## Negative-mode metabolite profile of frozen-thawed Chengde hornless goat semen in extender

Ejaculates from several Chengde hornless bucks were pooled, diluted in a cryopreservation extender, frozen in straws and thawed slowly before extraction with methanol, acetonitrile and water. Some straws had 0.6% sericin, a silk protein with antioxidant activity, added to the extender. The whole straw was extracted, so the material includes seminal plasma and extender components as well as sperm.

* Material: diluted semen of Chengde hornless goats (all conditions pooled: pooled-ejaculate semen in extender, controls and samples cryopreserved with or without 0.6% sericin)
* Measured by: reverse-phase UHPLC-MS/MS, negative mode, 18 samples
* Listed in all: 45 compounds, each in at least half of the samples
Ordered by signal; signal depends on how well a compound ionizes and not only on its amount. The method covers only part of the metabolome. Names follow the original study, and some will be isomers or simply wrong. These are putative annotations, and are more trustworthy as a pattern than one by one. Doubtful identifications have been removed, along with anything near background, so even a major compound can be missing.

* Palmitic acid
* Oleic acid
* Stearic acid
* PE P-16:0/22:6
* Docosahexaenoic acid
* Myristic acid
* Palmitoleic acid
* Taurine
* SM 34:1;O2
* PE P-18:0/22:6
* Glutamine
* Lauric acid
* Citric acid
* Uracil
* Heptadecanoic acid
* Pentadecanoic acid
* Arachidic acid
* Cholesterol sulfate
* SM 32:1;O2
* Acetoacetic acid
* LPE 18:1
* Pyroglutamic acid
* Glycerophosphoric acid
* PC 16:0_18:2
* PE P-18:1/22:6
* LPC O-16:0
* LPC 16:0
* PI 38:5
* Glycerophosphoethanolamine
* PE 16:0_18:2
* SM 34:2;O2
* PC 18:0_18:1
* PI 34:2
* PI 36:4
* CAR 2:0
* LPE 18:2
* PI 38:4
* SM 38:1;O2
* PS 40:5
* PI 18:0_22:6
* Inosine
* PS 18:0_22:6
* SM 40:2;O2
* PI 36:1
* PI 36:2

Free long-chain fatty acids, led by palmitic and oleic acid, head the list, followed by plasmalogen ethanolamine lipids carrying docosahexaenoic acid (22:6). Polyunsaturated chains like these are typical of mammalian sperm membranes. Taurine and glutamine, both small osmolytes and antioxidants found in semen, are also prominent. The replicates are repeat pools of ejaculates collected on different days from the same six bucks, not separate animals.